**Metabolites in serum-free DMEM conditioned by Staphylococcus saprophyticus (positive-mode LC-MS)**

Staphylococcus saprophyticus, a skin commensal and a frequent cause of urinary tract infection, was washed and held in serum-free DMEM at 37 °C for 48 hours. The cell-free conditioned medium was collected by centrifugation and 0.22 µm filtration and analysed by reverse-phase LC-MS in positive ion mode. It was made as a candidate microbial product for immunotherapy, and it carries leftover medium components alongside bacterial products.

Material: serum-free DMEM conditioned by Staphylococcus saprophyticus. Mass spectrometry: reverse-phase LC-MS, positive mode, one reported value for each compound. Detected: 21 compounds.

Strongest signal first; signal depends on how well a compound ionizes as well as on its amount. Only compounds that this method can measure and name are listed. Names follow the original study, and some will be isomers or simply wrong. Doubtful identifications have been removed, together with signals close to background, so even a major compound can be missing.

rank	name
1	Phenylalanine
2	Tyrosine
3	Methionine
4	Valine
5	Pantothenic acid
6	Spermidine
7	Choline
8	Hypoxanthine
9	Tryptophan
10	Lysine
11	Thiamine
12	Pyroglutamic acid
13	Adenine
14	Histidine
15	Adenosine
16	Riboflavin
17	Methionine sulfoxide
18	4-Methyl-5-thiazoleethanol
19	Glutamic acid
20	Guanosine
21	5'-Methylthioadenosine

DMEM amino acids and vitamins lead the list. Spermidine, hypoxanthine, adenine and adenosine are not DMEM ingredients and are also detected, so they probably came from the bacteria, through secretion or release from dying cells.